Title: Small molecules in blood plasma of sedentary C57BL/6 mice (positive ion mode)

These mice were housed in cages for one week without access to a running wheel. They were the sedentary controls in a study that found exercise raises type-I interferon output from the liver. Their plasma was extracted with cold acetonitrile and surveyed by untargeted reverse-phase liquid chromatography with tandem mass spectrometry in positive ion mode.

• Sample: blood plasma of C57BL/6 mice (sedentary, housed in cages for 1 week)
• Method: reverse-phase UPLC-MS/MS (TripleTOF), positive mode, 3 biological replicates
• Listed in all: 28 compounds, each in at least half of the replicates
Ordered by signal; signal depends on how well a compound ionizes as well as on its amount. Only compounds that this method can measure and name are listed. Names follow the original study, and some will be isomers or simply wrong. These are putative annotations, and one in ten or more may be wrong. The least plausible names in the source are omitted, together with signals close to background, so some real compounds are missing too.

Rank,Name
1,LPC 18:2
2,LPC 18:1
3,Cholesterol
4,Glycerophosphocholine
5,Tryptophan
6,Choline
7,Histidine
8,Isoleucine
9,Inosine
10,CAR 2:0
11,Proline
12,Carnitine
13,Phenylalanine
14,N-Methylhistidine
15,Betaine
16,Methionine sulfoxide
17,Citrulline
18,Methylhistidine
19,Tyrosine
20,Thiamine
21,Methionine
22,CAR 16:0
23,LPE 18:1
24,Adenosine
25,CAR 12:0
26,Creatinine
27,Palmitic acid
28,Dimethylarginine

Lysophosphatidylcholines dominate, with LPC 18:2 and LPC 18:1 ahead of cholesterol and glycerophosphocholine; choline-containing lipids ionize strongly in positive mode, so ranks reflect detectability as well as amount. Below them come free amino acids such as tryptophan, histidine and isoleucine, and carnitine with short-, medium- and long-chain acylcarnitines (CAR 2:0, 12:0, 16:0). Dimethylarginine and creatinine are also detected.